# Salivary metabolites (reversed-phase) in young adults with moderate-to-severe permanent-tooth caries versus caries-free peers

Whole saliva from Chinese college students was analysed with a widely targeted LC-MS/MS panel on a reversed-phase T3 column, in both ion modes. Students with moderate-to-severe caries (DMFT above 3, judged by visual and tactile examination) were compared with caries-free students. Sampling followed two hours without food or drink and a sterile-water rinse. People with fluorosis, periodontal or systemic disease, or recent antibiotic use were excluded.

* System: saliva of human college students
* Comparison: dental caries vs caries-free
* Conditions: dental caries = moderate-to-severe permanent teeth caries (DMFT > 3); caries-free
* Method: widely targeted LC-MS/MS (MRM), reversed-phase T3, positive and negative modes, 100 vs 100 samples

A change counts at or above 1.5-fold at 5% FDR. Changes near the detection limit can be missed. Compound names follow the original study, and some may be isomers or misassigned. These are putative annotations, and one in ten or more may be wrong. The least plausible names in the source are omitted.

Of 59 compounds tested, 1 was higher and 1 lower in “dental caries” than in “caries-free”.

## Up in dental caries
Metabolite	Fold change	Same direction in
FA 18:2	2.1-fold	93/100

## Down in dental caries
Name	Fold change	Same direction in
Palmitoylethanolamide	2-fold	92/100

FA 18:2 (most likely linoleic acid) is higher in caries saliva and palmitoylethanolamide is lower. Palmitoylethanolamide is an N-acylethanolamine lipid mediator. Both changes are modest, about two-fold, so they are better read as leads than as established markers.